Title: Antimony-exposed versus untreated Leishmania lainsoni promastigotes: polar metabolites

Potassium antimonyl tartrate is a trivalent antimony compound, the active form of the antimonial drugs used against leishmaniasis. Exponentially growing promastigotes of an EGFP-tagged Leishmania lainsoni clone were exposed to about ten times the promastigote IC50 for 48 h, which drives surviving cells into a quiescent, non-dividing state. They were compared with untreated proliferating promastigotes, extracting equal cell numbers for LC-MS.

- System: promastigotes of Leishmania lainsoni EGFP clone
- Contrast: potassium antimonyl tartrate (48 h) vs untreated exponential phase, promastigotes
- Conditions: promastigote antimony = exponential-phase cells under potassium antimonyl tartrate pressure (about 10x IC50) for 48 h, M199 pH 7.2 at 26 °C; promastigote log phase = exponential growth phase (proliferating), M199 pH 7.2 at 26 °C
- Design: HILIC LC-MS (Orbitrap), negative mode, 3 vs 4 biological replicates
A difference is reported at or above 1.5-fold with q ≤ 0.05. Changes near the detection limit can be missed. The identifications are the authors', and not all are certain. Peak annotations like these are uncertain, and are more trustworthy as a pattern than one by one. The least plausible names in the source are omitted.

Of 9 compounds compared, none was higher and 6 lower in “promastigote antimony” than in “promastigote log phase”.

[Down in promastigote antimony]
Glycerol 3-phosphate: 9.1x, 3/3 agree; UMP: 8.2x, 3/3 agree; Allantoin: 4.1x, 3/3 agree; Phosphate: 3.7x, 3/3 agree; Taurine: 2.6x, 3/3 agree; Glucose: 2.5x, 3/3 agree.

Glycerol 3-phosphate and UMP show the strongest decreases, followed by allantoin, phosphate, taurine and glucose. All six metabolites that pass the test are lower, which resembles the pattern seen when promastigotes enter stationary phase.